## Metabolites in sarafloxacin-susceptible Salmonella Typhimurium cells (HILIC LC-MS, negative mode)

Salmonella enterica serovar Typhimurium strain CICC21484 was passaged in parallel with a line evolved for resistance, but without the fluoroquinolone sarafloxacin, so it stays susceptible. Cells were grown in rich LB broth to exponential phase, washed in PBS, quenched in liquid nitrogen and extracted with cold methanol, acetonitrile and water. Polar metabolites were profiled by hydrophilic-interaction chromatography and negative-mode mass spectrometry.

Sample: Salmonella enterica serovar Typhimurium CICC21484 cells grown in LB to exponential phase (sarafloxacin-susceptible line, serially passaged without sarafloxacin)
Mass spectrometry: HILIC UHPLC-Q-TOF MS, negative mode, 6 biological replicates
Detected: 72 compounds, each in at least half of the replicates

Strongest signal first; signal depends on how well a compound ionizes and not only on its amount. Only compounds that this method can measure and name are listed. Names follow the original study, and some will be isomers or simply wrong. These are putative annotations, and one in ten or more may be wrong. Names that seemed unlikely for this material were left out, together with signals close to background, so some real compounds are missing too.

Palmitic acid
Pantetheine
Palmitoleic acid
Uracil
Pantothenic acid
Leucine
Malic acid
Succinic acid
Myristic acid
Citric acid
Phenylalanine
2-Phosphoglyceric acid
Glutathione disulfide
Glutamic acid
ADP
Thymine
AMP
Proline
Glutathione
UDP
UMP
PA 16:0_18:1
Glycerophosphoethanolamine
Histidine
Guanosine
Glucose 1-phosphate
dTDP
Tyrosine
Glutamine
5'-Methylthioadenosine
Tryptophan
Lactic acid
Aspartic acid
Pyridoxal
2,3-Dihydroxybenzoic acid
Acetylphosphate
Pseudouridine
N-Acetylglucosamine 1-phosphate
3-Methyl-2-oxobutanoic acid
CMP
Methionine
5-Methyluridine
Glycerol 3-phosphate
N-Acetylglutamic acid
dGTP
Nicotinamide
Acetyl-CoA
Adenosine
IMP
Glyceric acid
3-Hydroxydodecanoic acid
1-Deoxy-D-xylulose 5-phosphate
3-Hydroxydecanoic acid
UDP-N-acetylglucosamine
NAD+
UDP-glucose
FMN
NADP+
Inosine
dTTP
Coenzyme A
Xanthosine
UDP-glucuronic acid
Xanthosine 5'-monophosphate
dCDP
cAMP
Pyroglutamic acid
dTMP
LPA 16:0
Adenylosuccinic acid
Xanthine
3-Dehydroshikimic acid

Palmitic acid leads the list, followed by the coenzyme A precursor pantetheine and the membrane-type fatty acid palmitoleic acid; pantothenic acid, another coenzyme A precursor, is also high. TCA cycle acids (malate, succinate, citrate), glutathione in both reduced and oxidized forms, and many nucleotides are also detected. The cells grew in an amino-acid-rich broth, so free amino acids such as leucine and phenylalanine may partly reflect uptake from the medium.